# PC O-40:1

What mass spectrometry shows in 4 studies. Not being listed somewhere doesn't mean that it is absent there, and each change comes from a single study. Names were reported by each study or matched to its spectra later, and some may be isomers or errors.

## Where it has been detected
- blood serum (Homo sapiens) | 1 study
- blood plasma (Macaca fascicularis with Plasmodium knowlesi) | 1 study
- bone marrow plasma (Macaca fascicularis with Plasmodium knowlesi) | 1 study
- blood plasma (Macaca mulatta with Plasmodium knowlesi) | 1 study
- blood plasma (Rattus norvegicus) | 1 study

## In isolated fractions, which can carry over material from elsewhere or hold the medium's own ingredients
- bone marrow, blood plasma (Macaca mulatta with Plasmodium knowlesi) | 1 study